PI 36:2

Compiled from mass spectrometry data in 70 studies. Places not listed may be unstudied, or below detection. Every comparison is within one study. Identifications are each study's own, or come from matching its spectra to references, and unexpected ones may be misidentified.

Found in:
- blood plasma (Homo sapiens) | 9 studies
- heart (Mus musculus) | 5 studies
- blood serum (Homo sapiens) | 3 studies
- liver (Mus musculus) | 3 studies
- intestinal contents (Larimichthys crocea) | 2 studies
- colon contents (Mus musculus) | 2 studies
- blood serum (Rattus norvegicus) | 2 studies
- wing (Bombyx mori) | 1 study
- milk (Bos grunniens) | 1 study
- blood serum (Bos taurus) | 1 study
- milk (Bos taurus) | 1 study
- milk (Bubalus bubalis) | 1 study
- milk (Camelus bactrianus) | 1 study
- blood serum (Canis lupus familiaris) | 1 study
- lung (Canis lupus familiaris) | 1 study
- lung (Canis lupus familiaris with Toxocara canis) | 1 study
- semen (Capra hircus) | 1 study
- milk (Capra hircus) | 1 study
- brain (Eleutheronema tetradactylum) | 1 study
- liver (Eleutheronema tetradactylum) | 1 study
- milk (Equus asinus) | 1 study
- milk (Equus caballus) | 1 study
- liver (Gallus gallus) | 1 study
- HL-60 cells (Homo sapiens) | 1 study
- MDA-MB-468 cells (Homo sapiens) | 1 study
- skeletal muscle (Homo sapiens) | 1 study
- iPSC-derived brain organoids (Homo sapiens) | 1 study
- heart left ventricle (Homo sapiens) | 1 study
- neuroblastoma PDX-derived organoid cells (Homo sapiens) | 1 study
- A549 cells (Homo sapiens) | 1 study
- seminal plasma (Homo sapiens) | 1 study
- breast milk (Homo sapiens) | 1 study
- colorectal cancer organoids (Homo sapiens) | 1 study
- meningioma (Homo sapiens) | 1 study
- semen (Homo sapiens) | 1 study
- milk (Homo sapiens) | 1 study
- esophageal squamous cell carcinoma cells (Homo sapiens) | 1 study
- brain organoids (Homo sapiens) | 1 study
- regulatory T cells (Homo sapiens) | 1 study
- colorectum (Homo sapiens) | 1 study
- OVCAR-8 cells (Homo sapiens) | 1 study
- monocyte-derived macrophages (Homo sapiens with Mycobacterium tuberculosis) | 1 study
- gastrocnemius muscle (Mus musculus) | 1 study
- cecal contents (Mus musculus) | 1 study
- bone marrow-derived osteoclasts (Mus musculus) | 1 study
- spleen B cells (Mus musculus) | 1 study
- blood plasma (Mus musculus) | 1 study
- C2C12 cells (Mus musculus) | 1 study
- hepatocytes (Mus musculus) | 1 study
- colon contents (Mus musculus with Toxoplasma gondii) | 1 study
- inner ear (Mus musculus) | 1 study
- brown adipose tissue (Mus musculus) | 1 study
- alveolar macrophages (Mus musculus) | 1 study
- milk (Ovis aries) | 1 study
- blood plasma (Rattus norvegicus) | 1 study
- INS-1 cells (Rattus norvegicus) | 1 study
- cultured cells (Saccharomyces cerevisiae) | 1 study
- cultured cells (Schizosaccharomyces pombe) | 1 study
- tuber (Solanum tuberosum) | 1 study
- milk (Sus scrofa) | 1 study

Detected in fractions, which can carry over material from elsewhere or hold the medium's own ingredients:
- liver, microsomes (Gadus morhua) | 1 study
- glioblastoma stem cells, culture medium (Homo sapiens) | 1 study
- glioblastoma stem cells, culture medium (Homo sapiens with Rattus norvegicus) | 1 study
- hepatocytes, lipid droplets (Mus musculus) | 1 study
- brain organoids, culture medium (Rattus norvegicus) | 1 study

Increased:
- Darapladib vs no inhibitor, both during 5 days of RANKL-induced osteoclast differentiation — osteoclasts differentiated with RANKL from mouse bone marrow-derived macrophages — 1.8-fold (n=5)
- acute Toxoplasma gondii ME49 infection (day 10) vs PBS-gavaged uninfected — colonic contents of female C57BL/6J mice — 2.4-fold (n=6)
- MBOAT7 sgRNA vs non-targeting sgRNA, both in non-targeting control background — human OVCAR-8 ovarian carcinoma cells — 2.2-fold (n=3)

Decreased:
- Scd1 knockout vs wild type, both differentiated for 96 h — mouse C2C12 cells — 3.9-fold (n=3)
- Scd1 knockout vs wild type, both differentiated with 10 µM oleic acid — mouse C2C12 cells — 3.7-fold (n=3)
- two-hit HFpEF (high-fat diet + L-NAME) vs control — heart tissue of mice — 1.7-fold (n=3)
- gonadotropin-treated idiopathic hypogonadotropic hypogonadism vs healthy — seminal plasma of men — 1.7-fold (n=13)